Title: Metabolites detected in human HK-2 proximal tubular epithelial cells by positive-ion LC-MS/MS

HK-2 is an immortalized human proximal tubular epithelial cell line used as a model of kidney tubule injury. The cells were studied under control conditions and after FOXK1 manipulation, glutamate exposure or TGF-beta1 treatment, in work on how glutamine catabolism to glutamate damages mitochondria during renal fibrosis. The list gives compounds identified in methanol extracts of the cells across all conditions, detected in positive ion mode after reversed-phase chromatography.

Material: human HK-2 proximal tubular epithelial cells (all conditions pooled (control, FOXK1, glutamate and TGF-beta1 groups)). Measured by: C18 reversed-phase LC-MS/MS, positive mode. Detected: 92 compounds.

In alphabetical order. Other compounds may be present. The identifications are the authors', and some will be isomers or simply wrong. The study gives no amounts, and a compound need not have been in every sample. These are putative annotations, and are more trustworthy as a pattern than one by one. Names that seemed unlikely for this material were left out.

1-Methyladenosine; 3-Methyl-2-oxobutanoic acid; 5'-Methylthioadenosine; Adenine; ADMA; Ala-Val; Arg-Leu; Arg-Ser; Arginine; Argininosuccinic acid; Asparagine; Aspartic acid.
Betaine; CAR 12:0; CAR 2:0; CAR 3:0; CAR 4:0;OH; Carnitine; CMP; Creatine; Cystine; Cytidine; Dimethylglycine; gamma-Glu-Glu.
gamma-Glu-Gly; Glu-Phe; Glutamic acid; Glutamine; Glutathione; GMP; Guanine; Guanosine; Histidine; Isocitric acid; Leucine; LPC 20:4.
Lys-Gly; Lys-Leu; Lys-Pro; Methionine; MG 16:0; N-Acetylarginine; N-Acetylasparagine; N-Acetylgalactosamine; N-Acetylglutamine; N-Monomethylarginine; N1,N12-Diacetylspermine; N1,N8-Diacetylspermidine.
N6-Acetyllysine; N6-Methyllysine; N8-Acetylspermidine; Nicotinamide; Nicotinamide riboside; Nicotinic acid mononucleotide; NMN; Ophthalmic acid; Ornithine; PC 18:0_20:4; PC P-18:1/20:4; Phenylalanine.
Phosphoethanolamine; Phosphoserine; Pro-Arg; Pro-Asp; Pro-Pro; Pro-Thr; Pro-Val; Pyridoxal; Pyridoxal 5'-phosphate; Pyridoxine; Pyroglutamic acid; S-Lactoylglutathione.
Ser-Tyr; Ser-Val; SPB 16:1;O2; Spermidine; Thiamine; Thr-Gly; Thr-His; Thr-Pro; Thr-Ser; Thr-Tyr; Threonine; Tyr-Gln.
Tyr-Ser; Tyr-Val; Val-Arg; Val-Asn; Val-His; Val-Lys; Val-Phe; Val-Thr.

Glutamine, glutamic acid, glutathione and its relatives ophthalmic acid and S-lactoylglutathione are all detected, so the glutamine–glutamate axis studied here is represented. Acetylated polyamines, carnitine with short- and medium-chain acylcarnitines, and several methylated or acetylated amino acids also appear. Dipeptides assigned by mass may be ambiguous as to residue order.